Metabolites detected in Saccharomyces cerevisiae strains XP and S288C by reverse-phase LC-MS, negative mode

Cells of the fast-growing industrial candidate strain XP and the laboratory reference strain S288C were grown to logarithmic phase in a fermentation medium with either normal or high (30%) glucose. They were rapidly filtered and washed, then extracted in cold acetonitrile and water. The extracts were profiled by untargeted reverse-phase liquid chromatography with tandem mass spectrometry, and this list gives the compounds named from negative-ion data across all samples together.

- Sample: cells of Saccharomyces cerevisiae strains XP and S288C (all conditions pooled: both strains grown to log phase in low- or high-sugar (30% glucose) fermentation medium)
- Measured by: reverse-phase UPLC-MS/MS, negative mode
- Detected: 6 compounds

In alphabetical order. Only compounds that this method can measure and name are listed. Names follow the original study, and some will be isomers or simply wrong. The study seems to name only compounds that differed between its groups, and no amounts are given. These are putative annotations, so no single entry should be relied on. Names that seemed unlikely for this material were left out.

- 2-Acetolactic acid
- 2-Isopropylmalic acid
- Alanine
- Arginine
- Citric acid
- Glutamic acid

Two of the names are intermediates of branched-chain amino acid synthesis: 2-acetolactate is on the route to valine, and 2-isopropylmalate is on the route to leucine. Citrate and glutamate link the TCA cycle to nitrogen assimilation. The list is short and carries no amounts, so it shows what was named rather than what is most abundant.